**Arabidopsis thaliana cdk8 mutant leaves: Pseudomonas syringae infection versus mock at 24 hours (LC-MS negative mode)**

Arabidopsis plants with a T-DNA insertion in CDK8, the kinase of Mediator's detachable kinase module, were infiltrated in the leaves with Pseudomonas syringae pv. tomato DC3000 or buffer and sampled after one day. cdk8 plants are more susceptible to this bacterium than wild type. Metabolites were profiled by reverse-phase LC-MS in negative ion mode.

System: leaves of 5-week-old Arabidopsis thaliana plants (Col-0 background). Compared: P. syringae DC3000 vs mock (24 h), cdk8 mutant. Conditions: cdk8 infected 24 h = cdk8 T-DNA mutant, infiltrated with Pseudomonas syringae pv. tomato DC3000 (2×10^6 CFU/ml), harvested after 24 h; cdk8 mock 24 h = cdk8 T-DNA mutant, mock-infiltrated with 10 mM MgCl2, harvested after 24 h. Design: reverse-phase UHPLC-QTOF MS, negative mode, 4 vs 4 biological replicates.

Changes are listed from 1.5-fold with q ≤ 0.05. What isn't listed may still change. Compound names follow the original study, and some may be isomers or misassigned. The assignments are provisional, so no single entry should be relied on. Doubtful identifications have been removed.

Of 33 compounds tested, 6 were higher and 2 lower in “cdk8 infected 24 h” than in “cdk8 mock 24 h”.

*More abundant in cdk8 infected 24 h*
name	factor	same_direction_in	q
(3,4,5,6-Tetrahydroxyoxan-2-yl)methyl 4-hydroxybenzoate	4.2-fold	4/4	0.007
2,4-Dihydroxybenzoic acid	3.4-fold	4/4	0.004
Salicylic acid	2.5-fold	4/4	0.0003
AMP	1.9-fold	4/4	0.001
2-Oxoglutaric acid	1.6-fold	4/4	0.01
Succinic acid	1.6-fold	4/4	0.007

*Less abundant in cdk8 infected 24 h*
molecule	factor	same_direction_in	q
Glucobrassicin	19-fold	4/4	6e-09
Glutathione disulfide	2.1-fold	4/4	0.0002

Salicylic acid, 2,4-dihydroxybenzoic acid and a 4-hydroxybenzoic acid glucose ester increase, while glucobrassicin falls sharply and oxidized glutathione declines.